# PE 40:8

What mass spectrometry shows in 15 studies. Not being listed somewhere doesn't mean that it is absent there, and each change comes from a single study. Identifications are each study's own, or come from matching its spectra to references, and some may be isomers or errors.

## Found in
  heart (Mus musculus) — 3 studies
  young adult (Caenorhabditis elegans) — 1 study
  copepodite (Calanus helgolandicus with Calanus finmarchicus) — 1 study
  brain (Eleutheronema tetradactylum) — 1 study
  blood plasma (Gadus morhua) — 1 study
  Huh7 cells (Homo sapiens) — 1 study
  heart left ventricle (Homo sapiens) — 1 study
  sperm (Mus musculus) — 1 study
  gastrocnemius muscle (Mus musculus) — 1 study
  liver (Mus musculus) — 1 study
  brown adipose tissue (Mus musculus) — 1 study
  ovary (Mytilus edulis) — 1 study
  testis (Mytilus edulis) — 1 study

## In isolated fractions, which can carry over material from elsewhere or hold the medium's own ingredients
  liver, microsomes (Gadus morhua) — 1 study
  hepatocytes, lipid droplets (Mus musculus) — 1 study